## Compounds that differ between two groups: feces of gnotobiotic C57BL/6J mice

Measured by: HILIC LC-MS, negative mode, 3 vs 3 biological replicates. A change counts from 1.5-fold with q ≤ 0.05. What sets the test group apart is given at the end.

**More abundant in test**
* Glucose 6-phosphate [120x, 3/3 agree]
* Thymine [45x, 3/3 agree]
* Adenine [42x, 3/3 agree]
* Uracil [33x, 3/3 agree]
* Nicotinic acid [26x, 3/3 agree]
* Hypoxanthine [23x, 3/3 agree]
* Biotin [16x, 3/3 agree]
* N-Acetylglutamic acid [15x, 3/3 agree]
* 6-Hydroxynicotinic acid [9x, 3/3 agree]
* Pyroglutamic acid [8.2x, 3/3 agree]
* Citrulline [7.4x, 3/3 agree]
* N-Acetylphenylalanine [5.3x, 3/3 agree]
* 5-Hydroxylysine [5.1x, 3/3 agree]
* N-Acetylleucine [4.4x, 3/3 agree]
* 4-Hydroxybenzoic acid [3.9x, 3/3 agree]
* Methionine [3.2x, 3/3 agree]
* Glutamic acid [2.7x, 3/3 agree]
* Taurine [2.7x, 3/3 agree]
* Valine [2.4x, 3/3 agree]
* Phenylalanine [2.3x, 3/3 agree]
* Pantothenic acid [2.2x, 3/3 agree]
* N-Acetylmethionine [2.2x, 3/3 agree]
* N-Acetyltryptophan [2.1x, 3/3 agree]
* Tyrosine [2x, 3/3 agree]
* Leucine [2x, 3/3 agree]
* Tryptophan [1.8x, 3/3 agree]
* Glucosamine [1.8x, 3/3 agree]

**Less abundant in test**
* Raffinose [57x, 3/3 agree]
* Stachyose [27x, 3/3 agree]
* Shikimic acid [26x, 3/3 agree]
* Hippuric acid [20x, 3/3 agree]
* Deoxycytidine [13x, 3/3 agree]
* Sucrose [12x, 3/3 agree]
* Cytidine [9.7x, 3/3 agree]
* Asparagine [8.7x, 3/3 agree]
* N-Acetylalanine [8.7x, 3/3 agree]
* Guanosine [7.7x, 3/3 agree]
* Hypotaurine [6.6x, 3/3 agree]
* Uric acid [6x, 3/3 agree]
* N-Acetylasparagine [5.6x, 3/3 agree]
* Glucosamine 6-phosphate [4.9x, 3/3 agree]
* Thymidine [4.7x, 3/3 agree]
* Histidine [4.4x, 3/3 agree]
* Ophthalmic acid [3.9x, 3/3 agree]
* N-Acetylserine [3.8x, 3/3 agree]
* N-Acetylthreonine [3.8x, 3/3 agree]
* Cysteine [3.2x, 3/3 agree]
* Xanthosine [3.2x, 3/3 agree]
* Citraconic acid [3x, 3/3 agree]
* Arabitol [2.6x, 3/3 agree]
* Cystathionine [2.6x, 3/3 agree]
* Xanthine [2.1x, 3/3 agree]
* Aspartic acid [1.9x, 3/3 agree]
* Allantoin [1.7x, 3/3 agree]

The comparison: bacteria plus yeasts vs yeasts alone, at 4 weeks. Germ-free C57BL/6J mice were colonized from birth, via colonized dams, either with five yeast species alone or with the same yeasts plus 12 mouse-derived bacterial species. Fecal pellets at 4 weeks of age were compared by untargeted HILIC LC-MS in negative ion mode, so the contrast isolates what the bacteria add in the presence of fungi.

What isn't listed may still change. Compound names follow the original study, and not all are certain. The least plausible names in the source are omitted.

The chow-derived oligosaccharides raffinose and stachyose, together with sucrose and hippuric acid, are strongly lower when bacteria are present. The nucleobases thymine, adenine, uracil and hypoxanthine rise while several nucleosides (deoxycytidine, cytidine, guanosine, thymidine) fall.